== PE 20:4_20:4 ==

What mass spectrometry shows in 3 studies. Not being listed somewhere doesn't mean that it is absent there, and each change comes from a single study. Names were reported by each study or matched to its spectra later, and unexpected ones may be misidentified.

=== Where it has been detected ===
brain (Mus musculus)	1 study
liver (Mus musculus)	1 study
retina (Mus musculus)	1 study

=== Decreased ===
retinas of C57BL/6J mouse pups; oxygen-induced retinopathy vs normal development, postnatal day 12: 1.6x (n=6)